== Metabolites of the rat hippocampus, negative-ion LC-MS ==

Hippocampi were taken from healthy male Sprague-Dawley rats that had no middle cerebral artery occlusion. They served as the controls in a study of stroke and a herbal remedy. Tissue extracts were profiled by untargeted reverse-phase liquid chromatography-mass spectrometry in negative ion mode.

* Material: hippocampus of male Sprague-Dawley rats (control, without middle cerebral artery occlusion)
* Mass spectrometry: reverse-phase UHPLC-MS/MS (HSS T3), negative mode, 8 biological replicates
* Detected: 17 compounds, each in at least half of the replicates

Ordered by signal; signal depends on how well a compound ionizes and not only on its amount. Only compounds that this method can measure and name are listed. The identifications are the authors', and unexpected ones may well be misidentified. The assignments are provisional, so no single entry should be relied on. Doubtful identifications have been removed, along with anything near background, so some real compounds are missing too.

Rank	Name
1	PS 18:0_22:6
2	N-Acetylneuraminic acid
3	LPC 22:6
4	SM 18:0;O2/18:1
5	Glucose
6	FAD
7	Xanthosine
8	ADP
9	GDP
10	Prostaglandin F2alpha
11	gamma-Glu-Glu
12	Homocarnosine
13	gamma-Glu-Leu
14	Guanosine
15	Uridine
16	LPC O-18:1
17	Tryptophan

Docosahexaenoyl phosphatidylserine leads the list, a lipid characteristic of neuronal membranes. Sialic acid, sphingomyelin, nucleotides such as ADP and GDP, and the brain dipeptide homocarnosine are also prominent.